PE O-38:5

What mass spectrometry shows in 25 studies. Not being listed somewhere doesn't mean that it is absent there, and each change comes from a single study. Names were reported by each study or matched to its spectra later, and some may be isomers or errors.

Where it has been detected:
  blood serum (Homo sapiens) — 4 studies
  blood plasma (Homo sapiens) — 4 studies
  young adult (Caenorhabditis elegans) — 1 study
  CHO-K1 cells (Cricetulus griseus) — 1 study
  iPSC-derived brain organoids (Homo sapiens) — 1 study
  neuroblastoma PDX-derived organoid cells (Homo sapiens) — 1 study
  urine (Homo sapiens) — 1 study
  lung (Homo sapiens) — 1 study
  esophageal squamous cell carcinoma cells (Homo sapiens) — 1 study
  C2C12 cells (Mus musculus) — 1 study
  heart (Mus musculus) — 1 study
  inner ear (Mus musculus) — 1 study
  brown adipose tissue (Mus musculus) — 1 study
  trigeminal nerve (Mus musculus) — 1 study
  blood plasma (Mus musculus) — 1 study
  cerebral cortex (Mus musculus) — 1 study
  alveolar macrophages (Mus musculus) — 1 study
  liver (Mus musculus) — 1 study
  ovary (Mytilus edulis) — 1 study
  testis (Mytilus edulis) — 1 study

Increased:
  Scd1 knockout vs wild type, both differentiated for 96 h — mouse C2C12 cells — 2.9× (n=3)
  Scd1 knockout vs wild type, both differentiated with 10 µM oleic acid — mouse C2C12 cells — 2.9× (n=3)

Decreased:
  brown adipocyte-like differentiation (96 h) vs undifferentiated, wild type — mouse C2C12 cells — 1.5× (n=3)